**Human HepaRG culture medium after 24 h of 10 µM tebufenpyrad versus solvent (negative mode)**

Tebufenpyrad is a pyrazole acaricide and insecticide that inhibits complex I (NADH:ubiquinone oxidoreductase) of the mitochondrial respiratory chain. Differentiated human HepaRG liver cells were exposed to 10 µM tebufenpyrad or to the 0.1% DMSO solvent alone for 24 h, and the spent culture medium was analysed.

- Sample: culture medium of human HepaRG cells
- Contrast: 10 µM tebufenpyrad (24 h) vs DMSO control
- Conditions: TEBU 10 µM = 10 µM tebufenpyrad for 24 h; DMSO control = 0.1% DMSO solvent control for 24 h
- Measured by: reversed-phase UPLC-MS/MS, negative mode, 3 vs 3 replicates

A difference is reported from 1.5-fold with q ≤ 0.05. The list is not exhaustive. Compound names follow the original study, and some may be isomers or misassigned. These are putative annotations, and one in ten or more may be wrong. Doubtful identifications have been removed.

Of 13 compounds compared, 1 was higher and 1 lower in “TEBU 10 µM” than in “DMSO control”.

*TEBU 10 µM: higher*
3-Hydroxydecanoic acid: 7-fold, 3/3 agree.

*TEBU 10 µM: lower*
Cysteic acid: 2.1-fold, 3/3 agree.

Few of the compounds tested changed. The clearest rise is in 3-hydroxydecanoic acid, a medium-chain 3-hydroxy fatty acid, while cysteic acid falls.